Title: High-fat versus standard diet in liver of wild-type male mice

Adult male wild-type C57BL/6J mice were fed a standard diet or a high-fat diet for several weeks. Livers were collected after a 24-hour fast followed by 3 hours of refeeding and profiled by untargeted LC-MS.

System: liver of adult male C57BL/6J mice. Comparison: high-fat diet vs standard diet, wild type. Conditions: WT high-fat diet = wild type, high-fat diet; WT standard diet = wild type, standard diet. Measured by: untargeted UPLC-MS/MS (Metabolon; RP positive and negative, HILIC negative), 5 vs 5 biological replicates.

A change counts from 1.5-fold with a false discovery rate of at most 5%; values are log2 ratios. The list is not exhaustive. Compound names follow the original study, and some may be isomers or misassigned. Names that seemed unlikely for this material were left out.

Of 687 compounds tested, 44 were higher and 51 lower in “WT high-fat diet” than in “WT standard diet”.

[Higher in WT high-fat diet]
  Lauric acid	+3.8, 5/5 agree, q=9e-05
  DG 30:1	+3.6, 5/5 agree, q=0.0002
  3-Hydroxydodecanoic acid	+2.6, 5/5 agree, q=1e-06
  PC 14:0_16:0	+2.5, 5/5 agree, q=1e-06
  Cer 18:1;O2/14:0	+2.2, 5/5 agree, q=0.0002
  CAR 10:0;OH	+1.9, 5/5 agree, q=0.001
  Pyruvic acid	+1.7, 5/5 agree, q=0.001
  PC 14:0_20:4	+1.6, 5/5 agree, q=2e-05
  4-Hydroxynonenal glutathione	+1.6, 5/5 agree, q=0.01
  Riboflavin	+1.5, 5/5 agree, q=0.004
  6-Oxolithocholic acid	+1.5, 4/4 agree, q=0.02
  7-Hydroxycholesterol	+1.5, 5/5 agree, q=0.02
  3-Hydroxy-3-methylglutaric acid	+1.4, 5/5 agree, q=0.0006
  SM 18:1;O2/14:0 or SM 16:1;O2/16:0	+1.4, 5/5 agree, q=0.0009
  Capric acid	+1.3, 5/5 agree, q=0.0009
  Glucuronic acid 1-phosphate	+1.3, 5/5 agree, q=0.01
  SM 36:0;O2	+1.2, 5/5 agree, q=0.01
  Dodecanedioic acid	+1.2, 5/5 agree, q=0.001
  SPB 16:1;O2	+1.1, 5/5 agree, q=0.0009
  N-Acetylglucosamine 6-phosphate	+1.1, 5/5 agree, q=0.01
  Adipic acid	+1.1, 5/5 agree, q=0.005
  FAD	+1.0, 5/5 agree, q=0.02
  Cytosine	+1.0, 5/5 agree, q=0.04
  Isovalerylglycine	+1.0, 5/5 agree, q=0.02
  DG 14:0_18:1 or DG 16:0_16:1	+1.0, 5/5 agree, q=0.0005
  CAR 3:0;DC	+0.9, 5/5 agree, q=0.004
  Suberic acid	+0.8, 5/5 agree, q=0.01
  Pimelic acid	+0.8, 5/5 agree, q=0.02
  Indole-3-acetic acid	+0.8, 5/5 agree, q=0.02
  Propionylglycine	+0.8, 5/5 agree, q=0.03
  PC 16:0_16:1	+0.8, 5/5 agree, q=0.002
  UMP	+0.7, 5/5 agree, q=0.04
  2-Oxoglutaric acid	+0.7, 5/5 agree, q=0.04
  N-Acetylglucosamine 1-phosphate	+0.7, 5/5 agree, q=0.03
  Pyridoxal 5'-phosphate	+0.7, 5/5 agree, q=0.02
  Adenine	+0.6, 5/5 agree, q=0.02
  3-Hydroxyadipic acid	+0.6, 5/5 agree, q=0.03
  NAD+	+0.6, 5/5 agree, q=0.03
  CAR 6:0;DC	+0.6, 5/5 agree, q=0.03
  4-(Methylamino)butanoic acid	+0.6, 5/5 agree, q=0.03
  CAR 14:0	+0.6, 5/5 agree, q=0.02
  Dimethylglycine	+0.6, 5/5 agree, q=0.03

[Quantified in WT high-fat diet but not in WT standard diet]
  DG 14:0_16:0	5/5 replicates
  4-Ethylphenyl sulfate	5/5 replicates

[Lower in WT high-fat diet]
  DG 18:2_18:3	-3.3, 5/5 agree, q=0.002
  DG 18:3_18:3	-3.2, 3/3 agree, q=0.04
  Trimethylamine N-oxide	-2.9, 5/5 agree, q=0.002
  DG 16:1_20:4	-2.7, 5/5 agree, q=0.02
  PC 18:2_18:3	-2.7, 3/3 agree, q=0.002
  DG 18:2_18:2	-2.6, 5/5 agree, q=0.004
  PG 16:0_18:2	-2.1, 5/5 agree, q=2e-05
  Campesterol	-2.1, 5/5 agree, q=0.0001
  Dihydroorotic acid	-1.8, 5/5 agree, q=0.02
  4-Vinylphenol sulfate	-1.7, 4/4 agree, q=0.02
  Retinol	-1.6, 5/5 agree, q=0.03
  PC 18:2_18:2	-1.6, 5/5 agree, q=0.0008
  Citric acid	-1.6, 5/5 agree, q=0.02
  DG 18:2_20:4	-1.5, 5/5 agree, q=0.02
  PC 16:1_18:3	-1.5, 5/5 agree, q=0.0004
  DG 18:2_22:6	-1.5, 5/5 agree, q=0.03
  Homocitrulline	-1.5, 5/5 agree, q=0.008
  LPC 18:2	-1.4, 5/5 agree, q=0.006
  LPG 16:0	-1.3, 3/3 agree, q=0.004
  Orotic acid	-1.3, 5/5 agree, q=0.02
  PE P-18:0/18:2	-1.3, 5/5 agree, q=0.002
  LPE 18:2	-1.3, 5/5 agree, q=0.001
  LPG 18:2	-1.3, 2/2 agree, q=0.02
  PC 16:1_18:2	-1.2, 5/5 agree, q=0.0006
  Aconitic acid	-1.2, 5/5 agree, q=0.03
  LacCer 18:1;O2/24:1	-1.2, 3/3 agree, q=0.01
  DG 18:1_18:2	-1.2, 5/5 agree, q=0.02
  Murideoxycholic acid	-1.1, 5/5 agree, q=0.02
  N-Acetylcitrulline	-1.0, 5/5 agree, q=0.04
  Pi-Methylimidazoleacetic acid	-1.0, 5/5 agree, q=0.02
  1-Ribosylimidazoleacetic acid	-1.0, 5/5 agree, q=0.03
  gamma-Tocopherol or beta-Tocopherol	-0.9, 5/5 agree, q=0.02
  1-Methylnicotinamide	-0.9, 5/5 agree, q=0.05
  Anserine	-0.9, 5/5 agree, q=0.005
  N-Acetyl-1-methylhistidine	-0.9, 5/5 agree, q=0.01
  PE 18:1_18:2	-0.9, 5/5 agree, q=0.006
  SM 42:3;O2	-0.8, 5/5 agree, q=0.02
  FA 14:2	-0.8, 4/5 agree, q=0.05
  PE P-16:0/18:1	-0.8, 5/5 agree, q=0.05
  PC P-16:0/16:0	-0.8, 5/5 agree, q=0.01
  PE 16:0_18:2	-0.8, 5/5 agree, q=0.003
  1,5-Anhydroglucitol	-0.8, 5/5 agree, q=0.008
  Maltotriose	-0.7, 5/5 agree, q=0.004
  DG 34:3	-0.7, 5/5 agree, q=0.02
  Taurochenodeoxycholic acid sulfate	-0.7, 5/5 agree, q=0.03
  PI 18:0_18:2	-0.7, 5/5 agree, q=0.03
  PI 16:0_18:2	-0.7, 5/5 agree, q=0.01
  DG 16:0_18:2	-0.6, 5/5 agree, q=0.03
  1-Methyl-4-imidazoleacetic acid	-0.6, 5/5 agree, q=0.04
  LPC 16:1	-0.6, 5/5 agree, q=0.02
  PC 16:0_18:3	-0.6, 5/5 agree, q=0.007

The largest rises are in laurate- and myristate-containing lipids and medium-chain hydroxy fatty acids. Diacylglycerols and phospholipids with linoleate or linolenate, and the plant sterol campesterol, fall.